PC 37:1

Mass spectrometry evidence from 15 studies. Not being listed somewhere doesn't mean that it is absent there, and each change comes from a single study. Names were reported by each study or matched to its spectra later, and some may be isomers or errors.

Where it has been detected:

• blood plasma (Homo sapiens) [2 studies]
• heart (Mus musculus) [2 studies]
• wing (Bombyx mori) [1 study]
• young adult (Caenorhabditis elegans) [1 study]
• kidney marrow (Danio rerio) [1 study]
• whole adult fly (Drosophila melanogaster) [1 study]
• Huh7 cells (Homo sapiens) [1 study]
• blood serum (Homo sapiens) [1 study]
• esophageal squamous cell carcinoma cells (Homo sapiens) [1 study]
• blood plasma (Mus musculus) [1 study]
• liver (Mus musculus) [1 study]
• ovary (Mytilus edulis) [1 study]
• testis (Mytilus edulis) [1 study]

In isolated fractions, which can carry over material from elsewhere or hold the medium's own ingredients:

• retina, photoreceptor outer segments (Danio rerio) [1 study]

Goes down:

• whole adult male Drosophila melanogaster flies, 4-7 days after eclosion | trans-heterozygous Spt-I mutant (B2/SH) vs wild type | 1.5× (n=3)